Title: Serum metabolites of aged female C57BL/6J mice fed ad libitum [1-382 of 765]

Serum was taken from 87-week-old female C57BL/6J mice that had free access to standard chow for the previous 26 weeks. These mice served as the freely fed reference in a study of calorie restriction and time-restricted feeding. They were not fasted before bleeding, so the serum reflects a fed state. Metabolites were profiled by untargeted liquid chromatography-tandem mass spectrometry across several chromatographic modes.

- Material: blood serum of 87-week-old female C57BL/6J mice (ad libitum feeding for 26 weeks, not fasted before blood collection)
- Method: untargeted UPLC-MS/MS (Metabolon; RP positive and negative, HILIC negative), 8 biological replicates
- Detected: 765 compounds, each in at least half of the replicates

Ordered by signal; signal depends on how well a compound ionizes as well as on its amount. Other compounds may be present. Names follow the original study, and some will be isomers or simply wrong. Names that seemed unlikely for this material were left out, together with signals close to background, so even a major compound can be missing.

- Palmitic acid
- Oleic acid or Vaccenic acid
- Linoleic acid
- Stearic acid
- Glutamine
- Palmitoleic acid
- CAR 2:0
- Creatine
- Lysine
- Docosahexaenoic acid
- Tryptophan
- Leucine
- Carnitine
- Isoleucine
- Phenylalanine
- Glucose
- PC 18:0_18:2 (tentative)
- Lactic acid
- Arachidonic acid
- Betaine
- PC 16:0_18:2
- Arginine
- LPC 16:0
- Proline
- Glycerophosphocholine
- PC 18:0_20:4
- Histidine
- LPC 18:0
- Myristic acid
- PC 16:0_18:1
- PC 16:0_22:6
- PC 16:0_20:4
- Methionine
- LPC 18:2
- Ornithine
- Citric acid
- PC 18:0_22:6
- Threonine
- FA 18:3
- Alanine
- PC 18:0_18:1
- Choline
- EPA
- Citrulline
- LPC 18:1
- SM 18:1;O2/24:1 or SM 18:2;O2/24:0 (tentative)
- LPC 20:4 (tentative)
- Stachydrine
- Sulfate (tentative)
- 5-Aminovaleric acid betaine
- PC 16:0_20:3 (tentative)
- Creatinine
- Pantothenic acid
- Threonic acid
- SM 34:1;O2
- FA 22:5
- Indoxyl sulfate
- MG 18:2
- FA 20:3
- Fructoselysine
- Asparagine
- Serine
- 2-Oxoglutaric acid
- Malic acid
- MG 16:0
- Pipecolic acid
- Urea
- Glutamic acid
- FA 20:1
- PC 18:1_18:2 (tentative)
- p-Cresol sulfate
- 1,5-Anhydroglucitol
- Homostachydrine (tentative)
- Phenol sulfate
- N6-Methyllysine
- Phosphate
- LPI 20:4 (tentative)
- LPC 16:0 (tentative)
- N,N-Dimethylalanine
- MG 18:1
- PC 18:1_22:6 (tentative)
- 2-Aminobutyric acid
- gamma-Glu-Gln
- Heptadecanoic acid
- PC 18:2_20:4 (tentative)
- PC 18:2_18:2
- FA 17:1
- PC 16:1_18:2 (tentative)
- ADMA or SDMA
- Cholesterol
- trans-4-Hydroxyproline
- Pentadecanoic acid
- SM 42:3;O2 (tentative)
- Heme
- alpha-Tocopherol
- CAR 4:0
- Glycine
- Trigonelline
- 3-Hydroxybutyric acid
- Allantoin
- N1-Methyl-4-pyridone-3-carboxamide
- Uric acid
- Deoxycarnitine
- FA 20:2
- N6,N6,N6-Trimethyllysine
- Ketoleucine
- PC 16:0_16:0
- PC 16:0_18:0
- Glycerol
- 3-Methyl-2-oxovaleric acid
- SM 18:1;O2/22:0 (tentative)
- Tyrosine
- FA 16:2
- SM 18:1;O2/23:0 (tentative)
- Aconitic acid
- Erythronic acid (tentative)
- Taurine
- CAR 18:1
- Lauric acid
- LPC 16:1 (tentative)
- SM 18:1;O2/24:0
- 2-Hydroxybutyric acid or 2-Hydroxyisobutyric acid
- 1-Methylhistidine
- Trimethylamine N-oxide
- Dimethylglycine
- Methyl glucopyranoside
- 4-Hydroxybutyric acid
- CAR 3:0
- LPI 18:0
- N6,N6-Dimethyllysine
- Hippuric acid
- SM 18:2;O2/16:0 or SM 18:1;O2/16:1 (tentative)
- FA 22:4
- 3-Ureidopropionic acid
- FA 14:2 (tentative)
- Glyceric acid
- Stearidonic acid
- PC 16:0_16:1 (tentative)
- Indolelactic acid
- Nicotinamide
- SM 18:1;O2/18:0
- CAR 16:0
- Cysteine-glutathione disulfide
- Urocanic acid
- Pyroglutamic acid
- LPE 20:4 (tentative)
- SM 18:1;O2/22:1 or SM 18:2;O2/22:0 or SM 16:1;O2/24:1 (tentative)
- Arachidic acid
- Indole-3-carboxaldehyde
- MG 20:4
- PC 16:0_18:3 (tentative)
- Pyruvic acid
- 2-Hydroxypalmitic acid
- FA 19:1
- SM 41:2;O2 (tentative)
- Phenylacetylglycine
- CAR 14:1 (tentative)
- HexCer 18:1;O2/24:1 (tentative)
- 4-Vinylphenol sulfate
- 2-Hydroxystearic acid
- HexCer 18:1;O2/16:0
- Methionine sulfoxide
- 3-Methyl-2-oxobutanoic acid
- Ergothioneine
- CAR 4:0;OH
- Succinic acid
- Aspartic acid
- Nicotinamide N-oxide
- Oxalic acid
- Mead acid
- N,N,N-Trimethyl-alanylproline betaine
- SM 33:1;O2 (tentative)
- Glycerophosphoethanolamine
- Cytidine
- Pro-Hyp
- N-Acetylglutamine
- CAR 18:2 (tentative)
- 1-Methylnicotinamide
- CAR 16:1 (tentative)
- 2,3-Dihydroxybutyric acid
- PE P-18:0/20:4 (tentative)
- Kynurenine
- 1-Methyl-4-imidazoleacetic acid
- Lyxonic acid
- Nonadecanoic acid
- Gulonic acid (tentative)
- Serotonin
- LPE 18:0
- MG 16:1 (tentative)
- beta-Muricholic acid
- 13-HODE or 9-HODE
- Uridine
- Hercynine (tentative)
- LPE 16:0
- SM 38:1;O2 (tentative)
- PI 18:0_20:4
- LPE 18:2 (tentative)
- Deoxycholic acid
- FA 24:6
- Equol sulfate
- Pyridoxal
- N1-Methyl-2-pyridone-5-carboxamide
- Deoxycytidine
- p-Cresol glucuronide (tentative)
- PE 18:0_20:4
- gamma-Glu-Gly
- Corticosterone
- PC 18:0_18:0
- CAR 14:0
- 3-Hydroxy-3-methylglutaric acid
- 16-Hydroxyhexadecanoic acid
- Phosphocholine
- gamma-Glu-Lys
- 3-Hydroxystearic acid
- Acetylglycine
- Mannose
- myo-Inositol
- LPC 18:3 (tentative)
- 4-Guanidinobutanoic acid
- Valine
- 3-Hydroxyisobutyric acid
- SM 18:1;O2/18:1 or SM 18:2;O2/18:0
- HexCer 18:1;O2/18:0
- 4-Hydroxyphenyllactic acid
- Pseudouridine
- gamma-Glu-Cit (tentative)
- Catechol sulfate
- CAR 6:0
- N-Methylproline
- Carnosine
- Ethylmalonic acid
- Homoarginine
- FA 22:1
- Anserine
- N-Acetyltryptophan
- 3-Hydroxyisovalerylcarnitine
- Deoxyuridine
- gamma-Glu-Met
- Fumaric acid
- Thymidine
- Glucuronic acid
- Glycerol 3-phosphate
- FA 16:3
- gamma-Glu-Val
- Bilirubin
- N-Monomethylarginine
- LPA 16:0
- LPI 18:2 (tentative)
- N-Acetylphenylalanine
- gamma-Glu-Thr
- MG 20:3
- Arabonic acid or Xylonic acid
- SM 18:0;O2/16:0 (tentative)
- LPE 18:1
- SM 18:1;O2/14:0 or SM 16:1;O2/16:0 (tentative)
- N-Acetylhistidine
- Orotic acid
- CAR 5:0
- 7-Ketodeoxycholic acid
- N-Acetylleucine
- Retinol
- Fructose
- gamma-Glu-Leu
- 2-Oxoadipic acid
- Tauromuricholic acid
- CAR 18:0
- Capric acid
- 12-HETE
- S-Sulfocysteine
- PC P-16:0/20:4 (tentative)
- N-Acetylmethionine
- N-Acetyltaurine
- CAR 20:4
- LPE 18:0 (tentative)
- 4-Hydroxyphenylpyruvic acid
- N-Acetylglutamic acid
- 2-Oxoarginine (tentative)
- 3-Hydroxydodecanoic acid
- Histamine
- PE P-18:0/18:2 (tentative)
- 3-Hydroxyhexadecanoic acid
- Cer 18:1;O2/16:0
- gamma-Glu-Ser
- MG 22:6
- Taurocholic acid
- PE 18:0_18:2 (tentative)
- PE P-16:0/20:4 (tentative)
- SM 35:1;O2
- 5'-Methylthioadenosine
- N-Acetylserine
- Cholic acid
- 1-Ribosylimidazoleacetic acid (tentative)
- Formiminoglutamic acid
- Caproic acid
- 3-Indoleglyoxylic acid
- LPI 16:0
- Nonanoic acid
- CAR 12:0
- Hexanoylglycine
- 5-Hydroxylysine
- PE 16:0_22:6 (tentative)
- gamma-Glu-Ala
- PC 18:2_18:3 (tentative)
- 7-Methylguanine
- Octadecenedioic acid
- N-Acetylasparagine
- 14-HDoHE or 17-HDoHE
- 3-Hydroxymyristic acid
- Pro-Gly
- Caprylic acid
- 12-HEPE
- Betonicine
- LPG 18:2 (tentative)
- beta-Alanine
- 3,4-Dihydroxybutyric acid
- N-Acetylalanine
- Indole-3-propionic acid
- FA 12:2 (tentative)
- LPC 24:0
- 3-Hydroxydecanoic acid
- Oxindolylalanine
- 1-Methyladenosine
- Ribonic acid
- SM 39:1;O2 (tentative)
- PE 18:0_22:6 (tentative)
- N,N-Dimethyl-Pro-Pro
- CAR 12:1
- CAR 10:1
- Mannitol or Sorbitol
- Leu-Hyp (tentative)
- 7alpha-Hydroxy-3-oxo-4-cholestenoic acid
- CAR 6:0;DC
- FA 10:1 (tentative)
- Cystathionine
- N-Formylkynurenine
- Glutathione disulfide
- N6-Carboxymethyllysine
- Butyric acid or Isobutyric acid
- PC P-16:0/18:2 (tentative)
- Imidazolepropionic acid
- 2-Aminophenol sulfate
- gamma-Glu-His
- 1-Methyl-5-imidazolelactic acid
- N-Acetylarginine
- Butyrylglycine
- SM 18:2;O2/24:2 (tentative)
- N-Acetylthreonine
- Succinoyltaurine
- gamma-Tocopherol or beta-Tocopherol
- MG 18:3
- 5-Methylthioribose (tentative)
- gamma-Glu-Ile (tentative)
- 12,13-DiHOME
- Cholesterol sulfate
- SM 38:2;O2 (tentative)
- 2-Hydroxy-3-methylbutyric acid
- Ursodeoxycholic acid
- 2-Hydroxyglutaric acid
- CAR 8:0
- Benzoic acid
- Cer 18:1;O2/18:0 (tentative)
- N-Acetylglucosamine or N-Acetylgalactosamine
- 1-Methylhistamine
- Dihydrouridine
- 2-Oxoglutaramic acid (tentative)
- Cer 42:3;O2 (tentative)
- N-Acetylaspartic acid
- Isocitric acid
- Oleoyl ethanolamide
- gamma-Glu-Phe
- Hexadecanedioic acid
- PE 16:0_20:4 (tentative)
- DG 18:2_22:6 (tentative)
- epsilon-(gamma-Glutamyl)lysine
- HexCer 18:1;O2/22:1 (tentative)
- LPI 18:1
- Salicylic acid
- Hydrocinnamic acid
- PC 14:0_16:0
- SM 40:3;O2 (tentative)
- Gluconic acid
- S-Methylcysteine sulfoxide

The strongest signals are long-chain free fatty acids (palmitic, oleic/vaccenic, linoleic, stearic), glutamine, creatine, acetylcarnitine and essential amino acids, alongside major phosphatidylcholines and lysophosphatidylcholines. Because the mice were not fasted, diet-derived compounds such as soy isoflavone conjugates and plant betaines are expected in their serum.